## Acetoacetyl-CoA

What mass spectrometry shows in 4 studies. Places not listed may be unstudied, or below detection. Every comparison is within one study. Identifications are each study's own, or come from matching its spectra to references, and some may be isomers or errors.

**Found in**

L4/young adult (Caenorhabditis elegans) | 1 study
cultured cells (Escherichia coli) | 1 study
bone marrow-derived dendritic cells (Mus musculus) | 1 study
heart ventricle (Mus musculus) | 1 study